== Metabolites and drugs annotated in human blood plasma from COVID-19 and non-COVID hospital patients (LC-MS, positive ion mode) ==

Plasma came from adults seen at a hospital emergency unit in Spain early in the COVID-19 pandemic: people without COVID-19, and infected patients who were later asymptomatic or had mild, severe or fatal disease. Some hospitalized patients with mild disease were sampled again after discharge. Extracts were separated by reversed-phase liquid chromatography and analysed by tandem mass spectrometry in positive ion mode, with names assigned by spectral library matching.

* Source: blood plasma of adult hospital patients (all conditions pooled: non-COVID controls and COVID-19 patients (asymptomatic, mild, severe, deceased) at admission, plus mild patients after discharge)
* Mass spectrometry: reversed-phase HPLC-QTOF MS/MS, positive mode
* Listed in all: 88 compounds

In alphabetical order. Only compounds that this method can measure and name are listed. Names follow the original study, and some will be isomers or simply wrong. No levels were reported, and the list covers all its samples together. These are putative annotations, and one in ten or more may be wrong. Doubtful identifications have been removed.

* 1'-Hydroxymidazolam glucuronide
* 1-Methyladenosine
* 3-Carboxypropyl trimethylammonium
* 4-Acetamidobutanoic acid
* 4-Formylaminoantipyrine
* Acetaminophen sulfate
* Adipoylcarnitine
* Azithromycin
* Bilirubin
* Cadaverine
* Caffeine
* CAR 12:0
* CAR 16:0
* CAR 18:1
* CAR 18:2
* CAR 20:4
* CAR 2:0
* CAR 3:0
* CAR 4:0;OH
* CAR 5:0
* CAR 6:0
* CAR 8:0
* Carbamazepine
* Carbamazepine-10,11-epoxide
* Carebastine
* Carnitine
* Choline
* Clozapine
* Creatine
* Creatinine
* Fluconazole
* Hippuric acid
* Hydroxychloroquine
* Hypoxanthine
* Inosine
* Irbesartan
* Isoleucine
* Lacosamide
* Lenticin
* Leucine
* Levetiracetam
* Levofloxacin
* Linezolid
* Lopinavir
* LPC 14:0
* LPC 16:0
* LPC 16:1
* LPC 17:0
* LPC 18:3
* LPC 20:2
* LPC 22:6
* LPC O-16:0
* LPC P-18:0
* Mepivacaine
* Methionine
* Metoclopramide
* Midazolam
* N-Monomethylarginine
* Norclozapine
* Nordiazepam
* O-Desmethylvenlafaxine
* Omeprazole
* Omeprazole sulfide
* Omeprazole sulfone
* PC 14:0_18:1
* PC 16:0_22:6
* PC 18:0_20:0
* PC 18:2_18:2
* PC O-16:0/18:1
* PC O-16:0/20:5
* PC O-16:0/22:6
* Phenylacetylglutamine
* Phenylalanine
* Piperine
* Pyroglutamic acid
* Ritonavir
* Stachydrine
* Sulfamethoxazole
* Telmisartan
* Tiapride
* Tramadol
* Trimethoprim
* Trimethylamine N-oxide
* Tryptophan
* Tyrosine
* Urea
* Urobilin
* Valine

Acylcarnitines from acetylcarnitine to long-chain species appear alongside free carnitine, lysophosphatidylcholines and ether-linked phosphatidylcholines. Many entries are medicines or their metabolites, such as omeprazole and its sulfone and sulfide, carbamazepine with its epoxide, clozapine with norclozapine, lopinavir with ritonavir, and various antibiotics, sedatives and antiepileptics. These reflect drugs taken by individual patients in an older, hospital-attending cohort. Dietary compounds such as caffeine, piperine and stachydrine are also present.